**Lipid changes in Hu sheep skeletal muscle satellite cells after insulin induction (positive-ion LC-MS)**

Hu sheep satellite cells were isolated from longissimus dorsi muscle, cultured, and induced with insulin. Insulin is a classic adipogenic stimulus that also promotes myogenesis. In this study, the induced cells showed a profile of inhibited proliferation and promoted myogenesis rather than the expected adipogenic one. Cells collected after induction were compared with cells collected before it. Lipid extracts were analysed by reversed-phase LC-MS in positive-ion mode.

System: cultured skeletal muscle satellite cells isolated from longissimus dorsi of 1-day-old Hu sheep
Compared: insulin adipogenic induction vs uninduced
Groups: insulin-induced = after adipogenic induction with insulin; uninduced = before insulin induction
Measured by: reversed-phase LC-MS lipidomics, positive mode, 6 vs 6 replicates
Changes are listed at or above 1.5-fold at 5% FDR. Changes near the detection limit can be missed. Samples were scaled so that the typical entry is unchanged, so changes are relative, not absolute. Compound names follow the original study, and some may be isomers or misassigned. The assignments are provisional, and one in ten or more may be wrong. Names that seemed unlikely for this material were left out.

Of 80 compounds compared, 16 were higher and 2 lower in “insulin-induced” than in “uninduced”.

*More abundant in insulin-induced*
PE P-16:0_16:0  6.4x, 6/6 agree
PE P-16:0_16:1  6.3x, 6/6 agree
PE P-18:0_16:0  4.3x, 6/6 agree
CAR 16:0  3.2x, 6/6 agree
PE P-18:1_16:0  3.1x, 6/6 agree
PE P-18:1_18:1  2.9x, 6/6 agree
PE P-18:0_18:1  2.6x, 6/6 agree
CAR 18:0  2.5x, 6/6 agree
CAR 14:0  2.4x, 6/6 agree
LPC 20:3  2.3x, 6/6 agree
PE P-16:0_20:3  1.8x, 6/6 agree
PC 36:5  1.8x, 6/6 agree
PE P-18:1_22:1  1.8x, 6/6 agree
PE P-16:0_20:5  1.7x, 6/6 agree
Coenzyme Q9  1.7x, 6/6 agree
PE P-16:0_20:4  1.6x, 6/6 agree

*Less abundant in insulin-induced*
PC O-32:0  1.8x, 6/6 agree
DG 18:1_18:1  1.7x, 6/6 agree

Most increases are plasmalogen phosphatidylethanolamines, especially those with saturated or monounsaturated chains such as PE P-16:0_16:0 and PE P-16:0_16:1. Saturated long-chain acylcarnitines (14:0, 16:0, 18:0) also rise, pointing to altered fatty acid handling by mitochondria. Because induced cells were harvested later than uninduced ones, differentiation and time in culture are part of the contrast.